## LPG 18:1

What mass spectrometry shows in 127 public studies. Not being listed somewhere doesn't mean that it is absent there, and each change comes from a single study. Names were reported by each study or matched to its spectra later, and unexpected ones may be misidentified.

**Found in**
  feces (Mus musculus) — 11 studies
  liver (Mus musculus) — 6 studies
  cecal contents (Mus musculus) — 5 studies
  heart (Mus musculus) — 5 studies
  blood plasma (Homo sapiens) — 4 studies
  feces (Homo sapiens) — 3 studies
  blood serum (Mus musculus) — 3 studies
  cultured cells (Pseudomonas aeruginosa) — 3 studies
  cecal contents (Gallus gallus) — 2 studies
  colon contents (Mus musculus) — 2 studies
  intestinal contents (Mus musculus) — 2 studies
  skeletal muscle (Mus musculus) — 2 studies
  cecal content (Rattus norvegicus) — 2 studies
  cultured cells (Acidithiobacillus ferrooxidans) — 1 study
  feces (Andrias davidianus) — 1 study
  mycelium (Aspergillus fumigatus) — 1 study
  fruiting body (Auricularia heimuer) — 1 study
  brain (Bombus terrestris) — 1 study
  hemolymph (Bombus terrestris) — 1 study
  whole organism (Bombyx mori) — 1 study
  whole larva (Bombyx mori) — 1 study
  MDBK cells (Bos taurus) — 1 study
  cultured cells (Candida albicans) — 1 study
  liver (Canis lupus familiaris) — 1 study
  rumen fluid (Capra hircus) — 1 study
  ovary (Capra hircus) — 1 study
  uterus (Capra hircus) — 1 study
  cultured cells (Chlorella sp.) — 1 study
  root (Cucurbita pepo) — 1 study
  leaf (Epimedium brevicornu) — 1 study
  leaf (Epimedium brevicornu with Aspergillus cristatus) — 1 study
  hepatopancreas (Eriocheir sinensis) — 1 study
  intestinal contents (Gallus gallus) — 1 study
  jejunal contents (Gallus gallus) — 1 study
  HCT116 cells (Homo sapiens) — 1 study
  HL-60 cells (Homo sapiens) — 1 study
  heart left ventricle (Homo sapiens) — 1 study
  colorectal tumor (Homo sapiens) — 1 study
  HK-2 cells (Homo sapiens) — 1 study
  HEK293 cells (Homo sapiens) — 1 study
  colon (Homo sapiens) — 1 study
  NCI-H460 cells (Homo sapiens) — 1 study
  HEC-1-B cells (Homo sapiens) — 1 study
  786-O xenograft tumor (Homo sapiens with Mus musculus) — 1 study
  bronchial epithelial lining fluid (Homo sapiens) — 1 study
  sputum (Homo sapiens) — 1 study
  Ramos cells (Homo sapiens) — 1 study
  saliva (Homo sapiens) — 1 study
  esophageal squamous cell carcinoma cells (Homo sapiens) — 1 study
  PANC-1 cells (Homo sapiens) — 1 study
  SW1990 cells (Homo sapiens) — 1 study
  breast cancer cell lines (Homo sapiens) — 1 study
  leaf (Kandelia obovata) — 1 study
  cultured cells (Microcystis aeruginosa) — 1 study
  intestinal contents (Micropterus salmoides) — 1 study
  hippocampus (Mus musculus) — 1 study
  bone marrow-derived dendritic cells (Mus musculus) — 1 study
  gastrocnemius muscle (Mus musculus) — 1 study
  heart left ventricle (Mus musculus) — 1 study
  colon (Mus musculus) — 1 study
  skin wound (Mus musculus) — 1 study
  feces (Mus musculus with Limosilactobacillus fermentum) — 1 study
  skin (Mus musculus) — 1 study
  tear fluid (Mus musculus) — 1 study
  C2C12 cells (Mus musculus) — 1 study
  liver tumor (Mus musculus) — 1 study
  colorectal tumor (Mus musculus) — 1 study
  colonic contents (Mus musculus) — 1 study
  intestinal contents (Mus musculus with Escherichia coli) — 1 study
  kidney (Mus musculus) — 1 study
  lens fiber cells (Mus musculus) — 1 study
  epididymal white adipose tissue (Mus musculus) — 1 study
  visceral white adipose tissue (Mus musculus) — 1 study
  embryonic stem cells (Mus musculus) — 1 study
  brown adipose tissue (Mus musculus) — 1 study
  brain (Mus musculus) — 1 study
  megakaryocytes (Mus musculus) — 1 study
  leaf (Nicotiana tabacum with Bacillus velezensis) — 1 study
  developing grain (Oryza sativa) — 1 study
  leaf (Oryza sativa) — 1 study
  seedling (Oryza sativa) — 1 study
  rumen fluid (Ovis aries) — 1 study
  skeletal muscle satellite cells (Ovis aries) — 1 study
  root (Prunus mume with Prunus persica) — 1 study
  root (Prunus mume) — 1 study
  cultured cells (Pseudomonas protegens) — 1 study
  liver (Rattus norvegicus) — 1 study
  cultured cells (Salmonella enterica) — 1 study
  cultured cells (Staphylococcus aureus) — 1 study
  colon contents (Sus scrofa) — 1 study
  heart (Sus scrofa) — 1 study
  larva (Tenebrio molitor) — 1 study
  leaf (Triticum aestivum) — 1 study
  blubber (Tursiops truncatus) — 1 study
  forest soil (microbial community) — 1 study
  enrichment culture (microbial community) — 1 study
  anammox biofilm (microbial community) — 1 study
  anaerobic microcosm (microbial community) — 1 study
  agricultural soil (microbial community) — 1 study
  lake water (microbial community) — 1 study
  hindgut (microbial community with Bombus terrestris) — 1 study

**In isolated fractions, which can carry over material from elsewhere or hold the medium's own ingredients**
  cultured cells, membranes (Akkermansia muciniphila) — 1 study
  cultured cells, outer membrane vesicles (Escherichia coli) — 1 study
  cultured cells, membranes (Escherichia coli) — 1 study
  cultured cells, membranes (Fusobacterium nucleatum) — 1 study
  cultured cells, culture medium (Lactobacillus fermentum) — 1 study
  cultured cells, extracellular vesicles (Shewanella oneidensis) — 1 study

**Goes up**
  transplant recipients without GVHD (day 90) vs healthy sibling donors, in human EDTA blood plasma from adults in HLA-identical sibling stem cell transplant pairs: 1.9-fold (n=30)
  intratracheal LPS (8 h) vs saline, in serum of male C57BL/6 mice: 1.5-fold (n=5)
  freezing at -4 °C vs 8 °C, Zhejiang cultivar, in leaves of Kandelia obovata seedlings: 8.8-fold (n=6)
  northern Zhejiang vs southern Fujian cultivar, both frozen at -4 °C, in leaves of Kandelia obovata seedlings: 5.4-fold (n=6)
  2-h nighttime restricted feeding vs ad libitum regular diet, in liver of young male C57BL/6J mice: 2.3-fold (n=5)
  30% cellulose fiber diet vs regular diet, in liver of young male C57BL/6J mice: 1.7-fold (n=5)
  carbon tetrachloride-induced acute liver injury vs olive oil control, in liver of male C57BL/6J mice: 1.6-fold (n=7)
  day 7 thrombopoietin culture vs freshly isolated day 0, in megakaryocytes from bone marrow of C57BL/6J mice: 7.3-fold (n=3)
  hydrogen-rich water vs water, both with 200 mM NaCl (1 day), in roots of Cucurbita pepo cv. Xinhu 105 seedlings: quantified only in HRW + NaCl (n=3)
  L. salivarius KS1018 1.5 × 10^9 CFU/day (56 days) vs no probiotic, in rumen fluid of male Hu lambs: 2.2-fold (n=7)

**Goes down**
  brown adipocyte-like differentiation (96 h) vs undifferentiated, wild type, in mouse C2C12 cells: 2.6-fold (n=3)
  cefaclor exposure vs no antibiotic, in feces of male C57BL/6J mice: 2.6-fold (n=10)
  30% inulin fiber diet vs regular diet, in liver of young male C57BL/6J mice: 1.6-fold (n=5)
  Malus hupehensis leaf extract (1.68 g/kg, 10 days) vs saline, both with carbon tetrachloride-induced liver injury, in liver of male C57BL/6J mice: 1.8-fold (n=7)
  early-stage lung adenocarcinoma tumour vs paired normal adjacent tissue, in resected lung tissue from patients with early-stage lung adenocarcinoma: 3.4-fold (n=65)
  FSG67 vs DMSO vehicle, both 7 days with thrombopoietin, in megakaryocytes from bone marrow of C57BL/6J mice: 32-fold (n=3)
  200 mM NaCl vs water (1 day), in roots of Cucurbita pepo cv. Xinhu 105 seedlings: quantified only in control (n=3)
  hydrogen-rich water vs water (1 day), in roots of Cucurbita pepo cv. Xinhu 105 seedlings: 3.1-fold (n=3)